Metabolites in rhizosphere soil of uninoculated tomato (Solanum lycopersicum) grown at 25 °C, positive ion mode

Tomato plants were grown at 25 °C without the wilt pathogen. Soil adhering within about 2 mm of the roots was brushed off, extracted and profiled by untargeted LC-MS in positive ion mode. Rhizosphere soil carries root exudates, sloughed root material and metabolites of the soil microbial community.

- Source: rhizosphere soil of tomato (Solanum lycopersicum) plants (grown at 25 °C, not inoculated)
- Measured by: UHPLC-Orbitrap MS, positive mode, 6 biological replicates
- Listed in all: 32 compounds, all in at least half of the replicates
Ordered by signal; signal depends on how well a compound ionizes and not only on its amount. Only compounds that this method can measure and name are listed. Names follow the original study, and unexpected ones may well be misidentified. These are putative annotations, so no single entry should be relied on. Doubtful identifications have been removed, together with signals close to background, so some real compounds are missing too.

- Stigmasterol
- Trehalose
- SPB 18:0;O2
- Choline
- SPB 18:0;O3
- Betaine
- Adenosine
- PC 36:3
- PC 34:2
- PC 18:1_18:1
- Tomatidine
- LPE 16:0
- Fructose
- Guanine
- PE 34:2
- Proline
- Tomatine
- Nicotinic acid
- Ribose
- Phenylalanine
- Palmitoylethanolamide
- Cytosine
- Caffeoylquinic acid
- Guanosine
- Deoxyadenosine
- 5'-Methylthioadenosine
- Pantothenic acid
- N-Feruloyltyramine
- Leu-Phe
- Riboflavin
- Pro-Ile
- Phe-Pro

Stigmasterol and trehalose lead the list. Trehalose is a common stress sugar of fungi and bacteria. The tomato steroidal glycoalkaloid tomatine and its aglycone tomatidine are detected, consistent with root-derived material, alongside sphingoid bases, choline, betaine and phosphatidylcholines.